Title: Plasma lipids in rheumatoid arthritis patients responding to TNF-alpha inhibitors compared with healthy adults (negative-ion lipidomics)

Fasting plasma was compared between two groups. One was rheumatoid arthritis patients in remission or with low disease activity while treated with TNF-alpha inhibitors, biologic drugs that neutralize this inflammatory cytokine. The other was healthy adults. Lipids were profiled by untargeted liquid chromatography–mass spectrometry in negative ion mode.

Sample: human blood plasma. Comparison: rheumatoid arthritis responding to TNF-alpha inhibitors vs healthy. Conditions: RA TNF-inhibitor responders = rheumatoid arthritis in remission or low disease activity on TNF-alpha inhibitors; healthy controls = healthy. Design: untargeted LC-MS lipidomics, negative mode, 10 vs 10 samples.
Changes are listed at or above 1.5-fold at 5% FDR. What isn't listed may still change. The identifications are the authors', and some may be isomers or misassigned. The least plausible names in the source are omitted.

Of 163 compounds compared, none was higher and 1 lower in “RA TNF-inhibitor responders” than in “healthy controls”.

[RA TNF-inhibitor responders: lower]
PC 16:0_22:6: 1.6-fold, 9/10 agree.

PC 16:0_22:6, a docosahexaenoic acid-containing phosphatidylcholine, is lower in the patients. Patients and controls were not reported to be matched for diet, age, sex or other medications, and dietary omega-3 intake strongly affects such species.